Metabolites detected in mouse blood plasma by positive-mode reverse-phase LC-MS

Blood plasma was taken from mice on a normal or high-fat diet, with or without supplementation with the gut bacterium Roseburia inulinivorans, which the study connects to production of pantetheine, a fragment of coenzyme A. Untargeted positive-ion LC-MS was used, and this page lists the compounds identified across all animals together.

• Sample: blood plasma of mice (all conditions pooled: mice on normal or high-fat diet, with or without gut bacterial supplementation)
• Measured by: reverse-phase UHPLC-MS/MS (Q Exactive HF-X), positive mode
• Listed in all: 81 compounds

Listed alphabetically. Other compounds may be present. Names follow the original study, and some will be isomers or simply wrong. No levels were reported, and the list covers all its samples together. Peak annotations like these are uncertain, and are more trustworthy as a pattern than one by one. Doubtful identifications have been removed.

• 1-Methylguanosine
• 2-Aminoadipic acid
• 2-Methylbutyrylcarnitine
• 3-Methylglutarylcarnitine
• 4-Acetamidobutanoic acid
• 5'-Methylthioadenosine
• 5-Hydroxyindoleacetic acid
• 5-Methyltetrahydrofolic acid
• Alanine
• Biliverdin
• CAR 10:0
• CAR 12:0
• CAR 14:0
• CAR 16:0
• CAR 16:1
• CAR 2:0
• CAR 3:0
• CAR 4:0
• CAR 4:0;OH
• CAR 6:0
• CAR 8:0
• Carnitine
• Corticosterone
• Creatine
• Creatinine
• Cys-Gly
• gamma-Glu-Leu
• gamma-Glu-Val
• Glycerophosphocholine
• Isoleucine
• Kynurenine
• Leu-Val
• LPC 14:0
• LPC 15:0
• LPC 16:1
• LPC 17:0
• LPC 18:0
• LPC 18:1
• LPC 18:2
• LPC 18:3
• LPC 20:0
• LPC 20:1
• LPC 20:2
• LPC 20:4
• LPC 20:5
• LPC 22:6
• LPC O-16:0
• LPC O-18:0
• LPE 16:0
• LPE 16:1
• LPE 18:0
• LPE 18:1
• LPE 18:2
• LPE 22:5
• Methionine sulfoxide
• N-Methylhistidine
• N1-Acetylspermidine
• N1-Methyl-2-pyridone-5-carboxamide
• N1-Methyl-4-pyridone-3-carboxamide
• N6,N6,N6-Trimethyllysine
• Nicotinamide
• Pantothenic acid
• PC 16:0_16:1
• PC 16:0_18:2
• PC 16:0_18:3
• PC 16:0_20:5
• PC 16:0_22:6
• PC 16:1_18:2
• PC P-18:0_20:5
• PE P-16:0/22:6
• Phe-Pro
• Proline
• Pyridoxal
• Riboflavin
• S1P
• Spermidine
• Sphinganine
• Sphingosine
• Threonine
• Tryptophan
• Uric acid

Acylcarnitines from acetyl- to palmitoylcarnitine are well represented, reflecting fatty acid transport into mitochondria, together with many lysophosphatidylcholines and lysophosphatidylethanolamines. Pantothenic acid, the vitamin from which pantetheine and coenzyme A are built, was detected, as were corticosterone, the main glucocorticoid in mice, and nicotinamide breakdown products.